== p-Cresol ==

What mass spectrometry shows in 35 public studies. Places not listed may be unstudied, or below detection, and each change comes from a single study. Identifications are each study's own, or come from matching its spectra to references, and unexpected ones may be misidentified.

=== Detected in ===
feces (Homo sapiens)  7 studies
feces (Mus musculus)  6 studies
rumen fluid (Bos taurus)  3 studies
blood plasma (Homo sapiens)  3 studies
blood serum (Mus musculus)  3 studies
cecal contents (Gallus gallus)  2 studies
blood serum (Bos taurus)  1 study
feces (Cervus elaphus)  1 study
blood plasma (Equus caballus)  1 study
feces (Felis catus)  1 study
blood serum (Homo sapiens)  1 study
urine (Homo sapiens)  1 study
saliva (Homo sapiens)  1 study
colon (Mus musculus)  1 study
cecal contents (Mus musculus)  1 study
rumen fluid (Ovis aries)  1 study
salt marsh sediment (microbial community)  1 study

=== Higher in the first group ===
blood serum of male mice on a 60% high-fat diet | ApcMin/+ vs wild type, both on a high-fat diet | 3.3-fold (n=6)
feces of Gansu red deer (Cervus elaphus kansuensis) | wild vs captive red deer | 3.5-fold (n=6)

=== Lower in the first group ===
human feces | infants vs their mothers | 20-fold (n=65)